## TG 55:7

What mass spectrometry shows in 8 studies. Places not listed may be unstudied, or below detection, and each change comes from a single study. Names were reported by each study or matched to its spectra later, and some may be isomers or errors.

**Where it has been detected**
  blood plasma (Homo sapiens): 2 studies
  young adult (Caenorhabditis elegans): 1 study
  adult (Caenorhabditis elegans): 1 study
  Huh7 cells (Homo sapiens): 1 study
  esophageal squamous cell carcinoma cells (Homo sapiens): 1 study
  monocyte-derived macrophages (Homo sapiens with Mycobacterium tuberculosis): 1 study
  ovary (Mytilus edulis): 1 study
  testis (Mytilus edulis): 1 study

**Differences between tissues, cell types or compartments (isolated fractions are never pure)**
  Mytilus edulis | ovary vs testis | 2.8-fold higher (n=43)